# Amino acids and biogenic amines in plasma of rhesus macaques infected with Plasmodium coatneyi

Malaria-naive male rhesus macaques were infected intravenously with sporozoites of the simian malaria parasite Plasmodium coatneyi and followed for about 100 days, through acute, recrudescent and chronic phases of blood-stage infection. A subcurative dose of the antimalarial artemether was given at the first peak of parasitemia. Plasma from capillary blood taken at several time points was analysed with a targeted kit that quantifies amino acids and biogenic amines by LC-MS/MS against calibration standards.

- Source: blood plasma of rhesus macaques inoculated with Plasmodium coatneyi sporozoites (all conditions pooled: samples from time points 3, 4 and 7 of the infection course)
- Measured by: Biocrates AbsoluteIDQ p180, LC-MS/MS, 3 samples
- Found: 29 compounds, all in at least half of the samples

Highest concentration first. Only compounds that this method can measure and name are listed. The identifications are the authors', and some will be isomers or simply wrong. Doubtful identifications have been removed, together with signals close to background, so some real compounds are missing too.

- Glutamine
- Proline
- Alanine
- Valine
- Lysine
- Leucine
- Serine
- Arginine
- Histidine
- Isoleucine
- Threonine
- Glutamic acid
- Phenylalanine
- Creatinine
- Taurine
- Ornithine
- Asparagine
- Tyrosine
- Tryptophan
- Citrulline
- trans-4-Hydroxyproline  seen in 2 of 3
- Kynurenine
- N-Acetylornithine
- Methionine sulfoxide
- ADMA
- 2-Aminoadipic acid  seen in 2 of 3
- SDMA
- Spermine
- Serotonin

Glutamine leads the list, followed by proline, alanine, valine and lysine. Serotonin ranks last, which fits with most circulating serotonin being held in platelets rather than free in plasma.